# 3-O-Feruloylquinic acid

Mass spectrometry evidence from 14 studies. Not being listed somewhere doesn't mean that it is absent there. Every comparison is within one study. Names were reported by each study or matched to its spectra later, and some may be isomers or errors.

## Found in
  leaf (Nicotiana tabacum)	2 studies
  leaf (Arrhenatherum elatius)	1 study
  whole organism (Bombyx mori)	1 study
  root (Brassica rapa)	1 study
  leaf (Bromus erectus)	1 study
  inflorescence (Cannabis sativa)	1 study
  leaf (Chimonobambusa quadrangularis)	1 study
  leaf (Epimedium brevicornu)	1 study
  leaf (Festuca rubra)	1 study
  leaf (Galium mollugo)	1 study
  fine root (Knautia arvensis)	1 study
  leaf (Lathyrus pratensis)	1 study
  fine root (Lotus corniculatus)	1 study
  bud (Lycium barbarum)	1 study
  seed (Oryza sativa)	1 study
  leaf (Plantago lanceolata)	1 study
  fine root (Plantago lanceolata)	1 study
  leaf (Plantago media)	1 study
  fine root (Plantago media)	1 study
  leaf (Prunella vulgaris)	1 study
  fine root (Prunella vulgaris)	1 study
  leaf (Solanum lycopersicum)	1 study
  leaf (Taraxacum officinale)	1 study
  fine root (Taraxacum officinale)	1 study
  leaf (Trisetum flavescens)	1 study
  leaf (Vicia cracca)	1 study
  flower (Vitex negundo)	1 study
  stem (Vitex negundo)	1 study
  leaf (Vitex negundo)	1 study

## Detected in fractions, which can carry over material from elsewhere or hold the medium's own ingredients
  leaf, aqueous extract (Ilex paraguariensis)	1 study

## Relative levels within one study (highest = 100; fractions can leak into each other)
  Vitex negundo: stem 100, leaf 66, flower 8

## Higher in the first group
  not-from-concentrate orange juice vs sugar-sweetened fruity beverage — commercial orange drinks — 27-fold (n=6, technical repeats)
  japonica cv. Nipponbare vs indica cv. 9311, both at 14 days after flowering — developing grains of Oryza sativa japonica cv. Nipponbare vs developing grains of Oryza sativa indica cv. 9311 — 2.4-fold (n=4)

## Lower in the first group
  after vs before solid-state fermentation with Aspergillus cristatus — Epimedium brevicornu leaf material for solid-state fermentation — 73-fold (n=3)
  14 vs 7 days after flowering, cv. 9311 — developing grains of Oryza sativa indica cv. 9311 — 3.4-fold (n=4)
  14 vs 7 days after flowering, cv. Nipponbare — developing grains of Oryza sativa japonica cv. Nipponbare — 2.2-fold (n=3)
  42 vs 28 days after flowering, cv. Nipponbare — developing grains of Oryza sativa japonica cv. Nipponbare — 4.3-fold (n=4)
  14 vs 7 days after flowering, cv. Nongken 58 — developing grains of Oryza sativa japonica cv. Nongken 58 — 1.8-fold (n=4)

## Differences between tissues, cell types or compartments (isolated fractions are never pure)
  flower vs stem — Vitex negundo — 10-fold lower (n=3)
  flower vs leaf — Vitex negundo — 6-fold lower (n=3)
  leaf vs fine root — Arrhenatherum elatius — 3.5-fold higher (n=24)
  leaf vs fine root — Bromus erectus — 2.8-fold higher (n=21)
  leaf vs fine root — Festuca rubra — 9.3-fold higher (n=21)
  leaf vs fine root — Galium mollugo — 2.4-fold higher (n=17); this study has 6 more such comparisons
  root tip vs leaf, control plants — Solanum lycopersicum — 16-fold lower (n=6)